## Pipecolic acid (entries 1 to 218 of 436)

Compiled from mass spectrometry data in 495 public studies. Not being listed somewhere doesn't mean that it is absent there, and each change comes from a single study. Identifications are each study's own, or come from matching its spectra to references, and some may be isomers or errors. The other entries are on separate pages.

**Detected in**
blood plasma (Homo sapiens) | 40 studies
blood serum (Homo sapiens) | 35 studies
feces (Homo sapiens) | 35 studies
blood serum (Mus musculus) | 35 studies
feces (Mus musculus) | 34 studies
liver (Mus musculus) | 19 studies
blood serum (Rattus norvegicus) | 10 studies
cecal contents (Mus musculus) | 9 studies
blood plasma (Mus musculus) | 8 studies
rumen fluid (Bos taurus) | 7 studies
urine (Homo sapiens) | 6 studies
cecal contents (Gallus gallus) | 5 studies
feces (Rattus norvegicus) | 5 studies
colon contents (Mus musculus) | 4 studies
heart (Mus musculus) | 4 studies
blood plasma (Rattus norvegicus) | 4 studies
blood serum (Bos taurus) | 3 studies
breast milk (Homo sapiens) | 3 studies
gastrocnemius muscle (Mus musculus) | 3 studies
brain (Mus musculus) | 3 studies
cecal contents (Rattus norvegicus) | 3 studies
blood serum (Sus scrofa) | 3 studies
rumen fluid (Bos grunniens) | 2 studies
feces (Bos taurus) | 2 studies
rectal contents (Bos taurus) | 2 studies
milk (Bos taurus) | 2 studies
blood serum (Capra hircus) | 2 studies
seed (Chenopodium quinoa) | 2 studies
head (Drosophila melanogaster) | 2 studies
blood serum (Gallus gallus) | 2 studies
HepG2 cells (Homo sapiens) | 2 studies
cerebrospinal fluid (Homo sapiens) | 2 studies
sputum (Homo sapiens) | 2 studies
shoot (Lotus japonicus) | 2 studies
root (Medicago sativa) | 2 studies
colon (Mus musculus) | 2 studies
intestinal contents (Mus musculus) | 2 studies
hippocampus (Mus musculus) | 2 studies
kidney (Mus musculus) | 2 studies
cerebral cortex (Mus musculus) | 2 studies
quadriceps muscle (Mus musculus) | 2 studies
grain (Oryza sativa) | 2 studies
blood serum (Ovis aries) | 2 studies
cultured cells (Phaeodactylum tricornutum) | 2 studies
liver (Rattus norvegicus) | 2 studies
fruit (Solanum lycopersicum) | 2 studies
tuber (Solanum tuberosum) | 2 studies
leaf (Solanum tuberosum) | 2 studies
feces (Sus scrofa) | 2 studies
leaf (Vitis vinifera) | 2 studies
bark (Acacia mearnsii) | 1 study
intestinal contents (Acrossocheilus fasciatus) | 1 study
skin (Ahaetulla prasina) | 1 study
leaf (Amaranthus caudatus) | 1 study
seed (Amaranthus caudatus) | 1 study
leaf (Amaranthus cruentus) | 1 study
seed (Amaranthus cruentus) | 1 study
leaf (Amaranthus hypochondriacus) | 1 study
seed (Amaranthus hypochondriacus) | 1 study
jejunal contents (Anas platyrhynchos) | 1 study
feces (Andrias davidianus) | 1 study
whole body (Anopheles coluzzii with Plasmodium falciparum) | 1 study
hindgut (Apis mellifera) | 1 study
leaf (Arabidopsis thaliana) | 1 study
leaf (Arabidopsis thaliana with Botrytis cinerea) | 1 study
whole plant (Arabidopsis thaliana) | 1 study
shoot (Arabidopsis thaliana) | 1 study
root (Arabidopsis thaliana) | 1 study
leaf (Arabidopsis thaliana with Pseudomonas syringae) | 1 study
leaf (Arachis hypogaea) | 1 study
mycelium (Aspergillus fumigatus) | 1 study
polyp (Aurelia coerulea) | 1 study
polyp (Aurelia coerulea with Bacillus paramycoides) | 1 study
fruiting body (Auricularia heimuer) | 1 study
grain (Avena sativa) | 1 study
cultured cells (Bacteria) | 1 study
taproot (Beta vulgaris) | 1 study
midgut (Bombyx mori) | 1 study
whole organism (Bombyx mori) | 1 study
lung (Bos grunniens) | 1 study
liver (Bos taurus) | 1 study
blood plasma (Bos taurus) | 1 study
colostrum (Bos taurus) | 1 study
cotyledon (Brassica napus with Leptosphaeria maculans) | 1 study
root (Brassica rapa) | 1 study
leaf (Camellia sinensis) | 1 study
cultured cells (Candida albicans) | 1 study
ovary (Canis lupus familiaris) | 1 study
blood serum (Canis lupus familiaris) | 1 study
blood plasma (Canis lupus familiaris) | 1 study
inflorescence (Cannabis sativa) | 1 study
blood plasma (Capra hircus) | 1 study
rumen fluid (Capra hircus) | 1 study
rectal contents (Capra hircus) | 1 study
pericarp (Capsicum annuum) | 1 study
seed (Capsicum annuum) | 1 study
placenta (Capsicum annuum) | 1 study
calyx (Capsicum annuum) | 1 study
fruit stalk (Capsicum annuum) | 1 study
shoot apical meristem (Carica papaya) | 1 study
feces (Cervus elaphus) | 1 study
seed (Chenopodium album) | 1 study
seed (Chenopodium formosanum) | 1 study
fruit pith (Citrus reticulata) | 1 study
pistil (Clematis) | 1 study
needle (Cryptomeria fortunei) | 1 study
leaf (Cucumis sativus) | 1 study
root (Cucurbita pepo) | 1 study
mycelium (Cytospora chrysosperma) | 1 study
xylem (Dalbergia odorifera) | 1 study
tuber (Dioscorea polystachya) | 1 study
bulbil (Dioscorea polystachya) | 1 study
cultured cells (Ditylum sp.) | 1 study
whole body (Drosophila melanogaster) | 1 study
cultured cells (Dunaliella sp.) | 1 study
liver (Eleutheronema tetradactylum) | 1 study
bract (Ephedra monosperma) | 1 study
stem (Ephedra monosperma) | 1 study
hepatopancreas (Eriocheir sinensis) | 1 study
feces (Felis catus) | 1 study
root (Fragaria x ananassa) | 1 study
fruit (Fragaria x ananassa) | 1 study
fruit (Fragaria × ananassa) | 1 study
mycelium (Fusarium oxysporum) | 1 study
lung (Gallus gallus) | 1 study
lung (Gallus gallus with Avian orthoavulavirus 1) | 1 study
blood plasma (Gallus gallus) | 1 study
blood plasma (Gallus gallus with Mycoplasma synoviae) | 1 study
cecum (Gallus gallus) | 1 study
liver (Gallus gallus) | 1 study
subcutaneous adipose tissue (Gallus gallus domesticus) | 1 study
leaf (Ginkgo biloba) | 1 study
mycelium (Glomerella cingulata) | 1 study
hemolymph (Glossina morsitans morsitans) | 1 study
hypocotyl (Glycine max with Rhizoctonia solani) | 1 study
root (Glycine max) | 1 study
leaf (Glycine soja) | 1 study
HEK293 cells (Homo sapiens) | 1 study
nasal cavity (Homo sapiens) | 1 study
liver (Homo sapiens) | 1 study
carotid atherosclerotic plaque (Homo sapiens) | 1 study
vaginal secretion (Homo sapiens) | 1 study
colostrum (Homo sapiens) | 1 study
dried blood spot (Homo sapiens) | 1 study
diabetic foot ulcer (Homo sapiens with Staphylococcus aureus) | 1 study
left atrial appendage (Homo sapiens) | 1 study
tear fluid (Homo sapiens) | 1 study
kidney (Homo sapiens) | 1 study
colon (Homo sapiens) | 1 study
bronchial epithelial lining fluid (Homo sapiens) | 1 study
nasal lavage fluid (Homo sapiens) | 1 study
Ramos cells (Homo sapiens) | 1 study
PC-3M cells (Homo sapiens) | 1 study
Calu-3 cells (Homo sapiens) | 1 study
skin (Homo sapiens) | 1 study
patient-derived xenograft tumor (Homo sapiens with Mus musculus) | 1 study
breast tumor (Homo sapiens) | 1 study
meconium (Homo sapiens) | 1 study
leukocytes (Homo sapiens) | 1 study
cerebrospinal fluid (Homo sapiens with Trypanosoma brucei) | 1 study
blood plasma (Homo sapiens with Trypanosoma brucei) | 1 study
saliva (Homo sapiens) | 1 study
oropharynx (Homo sapiens) | 1 study
MCF-7 cells (Homo sapiens) | 1 study
MDA-MB-231 cells (Homo sapiens) | 1 study
glioblastoma xenograft (Homo sapiens with Mus musculus) | 1 study
OVCAR-8 cells (Homo sapiens) | 1 study
786-O cells (Homo sapiens) | 1 study
follicular fluid (Homo sapiens) | 1 study
pancreas (Homo sapiens) | 1 study
Panc 10.05 cells (Homo sapiens) | 1 study
ISE6 cells (Ixodes scapularis) | 1 study
ISE6 cells (Ixodes scapularis with Anaplasma phagocytophilum) | 1 study
ISE6 cells (Ixodes scapularis with Borrelia burgdorferi) | 1 study
ISE6 cells (Ixodes scapularis with Rickettsia buchneri) | 1 study
cultured cells (Komagataella phaffii) | 1 study
shoot (Lavandula angustifolia) | 1 study
aerial parts (Limoniastrum monopetalum) | 1 study
shoot (Lotus filicaulis) | 1 study
shoot (Lotus tenuis) | 1 study
bud (Lycium barbarum) | 1 study
anterior insular cortex (Macaca fascicularis) | 1 study
parietal cortex (Macaca fascicularis) | 1 study
primary visual cortex (Macaca fascicularis) | 1 study
colon (Macaca fascicularis) | 1 study
hepatopancreas (Macrobrachium rosenbergii) | 1 study
leaf (Medicago sativa) | 1 study
seed (Medicago truncatula) | 1 study
feces (Mus musculus with Romboutsia ilealis) | 1 study
testis (Mus musculus) | 1 study
bone marrow-derived dendritic cells (Mus musculus) | 1 study
oral squamous cell carcinoma (Mus musculus) | 1 study
bone marrow-derived macrophages (Mus musculus) | 1 study
heart left ventricle (Mus musculus) | 1 study
hepatocellular carcinoma (Mus musculus) | 1 study
feces (Mus musculus with Rhizopus microsporus) | 1 study
medial prefrontal cortex (Mus musculus) | 1 study
frontal lobe (Mus musculus) | 1 study
feces (Mus musculus with Limosilactobacillus fermentum) | 1 study
MSIE cells (Mus musculus) | 1 study
lung (Mus musculus) | 1 study
colonic contents (Mus musculus) | 1 study
stomach (Mus musculus) | 1 study
lens (Mus musculus) | 1 study
lens fiber cells (Mus musculus) | 1 study
epididymal white adipose tissue (Mus musculus) | 1 study
skeletal muscle (Mus musculus) | 1 study
visceral white adipose tissue (Mus musculus) | 1 study
prostate (Mus musculus) | 1 study
placenta (Mus musculus) | 1 study
fetal serum (Mus musculus) | 1 study
embryonic fibroblasts (Mus musculus) | 1 study
striatum (Mus musculus) | 1 study
articular cartilage (Mus musculus) | 1 study
root (Nicotiana tabacum) | 1 study
leaf (Nicotiana tabacum) | 1 study
flower (Oldenlandia corymbosa) | 1 study
fruit (Oldenlandia corymbosa) | 1 study